Title: 1-O-p-Coumaroyl-beta-D-glucose

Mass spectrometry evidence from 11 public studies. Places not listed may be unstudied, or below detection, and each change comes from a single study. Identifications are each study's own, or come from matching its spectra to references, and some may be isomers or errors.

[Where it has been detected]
* leaf (Solanum tuberosum): 2 studies
* leaf (Camellia sinensis): 1 study
* shoot apical meristem (Carica papaya): 1 study
* fruit (Fragaria × ananassa): 1 study
* flower bud (Malus domestica): 1 study
* leaf (Nicotiana tabacum): 1 study
* flower (Oldenlandia corymbosa): 1 study
* fruit (Oldenlandia corymbosa): 1 study
* leaf (Oldenlandia corymbosa): 1 study
* root (Oldenlandia corymbosa): 1 study
* stem (Oldenlandia corymbosa): 1 study
* flower (Oldenlandia diffusa): 1 study
* fruit (Oldenlandia diffusa): 1 study
* leaf (Oldenlandia diffusa): 1 study
* root (Oldenlandia diffusa): 1 study
* stem (Oldenlandia diffusa): 1 study
* fruit (Solanum lycopersicum): 1 study
* leaf (Solanum tuberosum with Phytophthora infestans): 1 study
* bark (Ulmus parvifolia): 1 study
* seed (Ulmus parvifolia): 1 study

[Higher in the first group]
* leaves of potato (Solanum tuberosum) plantlets; P. infestans 96 hpi vs before inoculation, resistant cultivar Ziyun No.1: 5.2× (n=6)
* xylem sap of greenhouse-grown Populus × canescens clone INRA 717-1B4 plants; 0.4 mM vs 2.0 mM ammonium: 3.9× (n=6)
* xylem sap of greenhouse-grown Populus × canescens clone INRA 717-1B4 plants; 0.4 mM vs 2.0 mM nitrate: 4.9× (n=5)

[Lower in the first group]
* xylem sap of greenhouse-grown Populus × canescens clone INRA 717-1B4 plants; 8.0 mM vs 2.0 mM nitrate: 2.4× (n=6)

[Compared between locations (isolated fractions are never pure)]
* Oldenlandia corymbosa; flower vs leaf: 4.2× higher (n=6)
* Oldenlandia diffusa; flower vs leaf: 9.5× higher (n=6)
* Oldenlandia corymbosa; fruit vs flower: 4.5× lower (n=6)
* Oldenlandia diffusa; fruit vs flower: 7.2× lower (n=6)
* Oldenlandia diffusa; leaf vs root: 4.4× lower (n=6)
* Oldenlandia corymbosa; stem vs root: 8.1× higher (n=6)
* Oldenlandia diffusa; stem vs root: 1.5× higher (n=6)